**Serum phospholipids and triglycerides in the immune tolerant phase of chronic hepatitis B versus healthy adults**

In the immune tolerant phase of chronic hepatitis B, patients are HBeAg-positive with high viral replication but normal ALT. Serum from untreated patients in this phase was compared with serum from healthy adults. The comparison used a targeted positive-mode lipid panel covering glycerophospholipids, sphingomyelins and triglycerides.

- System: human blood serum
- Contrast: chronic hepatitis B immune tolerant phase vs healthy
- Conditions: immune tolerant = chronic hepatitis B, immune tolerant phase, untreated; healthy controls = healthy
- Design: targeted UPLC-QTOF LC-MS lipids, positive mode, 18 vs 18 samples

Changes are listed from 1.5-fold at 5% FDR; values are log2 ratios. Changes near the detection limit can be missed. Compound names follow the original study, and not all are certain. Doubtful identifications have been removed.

Of 98 compounds tested, none was higher and 8 lower in “immune tolerant” than in “healthy controls”.

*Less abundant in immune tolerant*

| molecule | log2 fold change | replicates agreeing |
| --- | --- | --- |
| TG 46:3 | -1.0 | 12/15 |
| PC 34:4 | -1.0 | 17/18 |
| TG 46:2 | -0.9 | 18/18 |
| PC 32:2 | -0.7 | 17/18 |
| TG 42:1 | -0.7 | 15/18 |
| LPC 14:0 | -0.7 | 17/18 |
| TG 48:3 | -0.6 | 17/18 |
| TG 44:2 | -0.6 | 15/18 |

All lipids found to differ were lower in patients. Most are triglycerides with relatively short total acyl chains (42 to 48 carbons), together with PC 34:4, PC 32:2 and LPC 14:0. Serum triglycerides vary with diet and fasting state, which should be kept in mind.